Title: SQDG 36:5

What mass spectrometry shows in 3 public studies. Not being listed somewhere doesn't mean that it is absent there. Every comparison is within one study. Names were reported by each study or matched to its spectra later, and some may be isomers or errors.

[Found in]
- seedling (Arabidopsis thaliana); 1 study
- leaf (Solanum lycopersicum); 1 study
- ocean water column (microbial community); 1 study

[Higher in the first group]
- ahp2,3,5 triple mutant vs wild type, without NaCl, in whole 11-day-old Arabidopsis thaliana seedlings grown on agar plates: 1.8× (n=5)
- arr1,10,12 triple mutant vs wild type, without NaCl, in whole 11-day-old Arabidopsis thaliana seedlings grown on agar plates: 1.5× (n=5)
- ahp2,3,5 triple mutant vs wild type, both 200 mM NaCl for 24 h, in whole 11-day-old Arabidopsis thaliana seedlings grown on agar plates: 2.1× (n=5)
- arr1,10,12 triple mutant vs wild type, both 200 mM NaCl for 24 h, in whole 11-day-old Arabidopsis thaliana seedlings grown on agar plates: 1.8× (n=5)